**Metabolites in leaves of Populus deltoides 'Shalinyang' poplar (negative-mode LC-MS)**

Leaves were taken from untreated trees of the poplar cultivar 'Shalinyang', a Populus deltoides selection that resists the Asian longhorned beetle. The leaves served as the control for a beetle-feeding experiment. Extracts in aqueous methanol were profiled by untargeted reverse-phase LC-MS/MS in negative ionization mode.

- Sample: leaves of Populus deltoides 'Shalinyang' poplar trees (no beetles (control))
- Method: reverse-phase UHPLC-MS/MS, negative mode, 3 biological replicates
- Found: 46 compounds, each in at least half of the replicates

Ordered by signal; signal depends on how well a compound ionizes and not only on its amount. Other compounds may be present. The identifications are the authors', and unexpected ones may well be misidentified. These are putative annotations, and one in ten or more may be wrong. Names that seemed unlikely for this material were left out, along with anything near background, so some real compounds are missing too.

Rank	Compound
1	Malic acid
2	Salicin
3	beta-Glucogallin
4	FA 18:2;O3
5	Succinic acid
6	9,12,13-TriHOME
7	DGMG 18:3
8	Uridine
9	Gluconic acid
10	13-HOTrE
11	LPG 16:0
12	Citramalic acid
13	Hyperoside
14	2-Isopropylmalic acid
15	Salicylic acid glucoside
16	Cryptochlorogenic acid
17	Trichocarpin
18	Guanosine
19	Pheophorbide A
20	3-Dehydroshikimic acid
21	Adenosine
22	DGDG 18:3_18:3
23	Arabinose
24	N-Acetylglutamic acid
25	Traumatic acid
26	Caffeoylquinic acid
27	Rutin
28	p-Coumaroylquinic acid
29	4-p-Coumaroylquinic acid
30	p-Coumaric acid 4-O-glucoside
31	LPE 18:2
32	LPE 16:0
33	Ile-Glu
34	Sinapaldehyde
35	Thr-Leu
36	Azelaic acid
37	LPE 18:3
38	Val-Ile
39	FA 18:1;O2
40	Ser-Phe
41	1-O-Feruloyl-beta-D-glucose
42	Val-Val
43	Inosine
44	Ile-Ile
45	Dihydrokaempferol
46	Abscisic acid

Salicin, trichocarpin and salicylic acid glucoside are phenolic glycosides typical of the willow family, and beta-glucogallin, a precursor of hydrolysable tannins, also ranks high. Oxidized C18 fatty acids such as 9,12,13-TriHOME and 13-HOTrE appear alongside chloroplast galactolipids (DGMG and DGDG with 18:3 chains).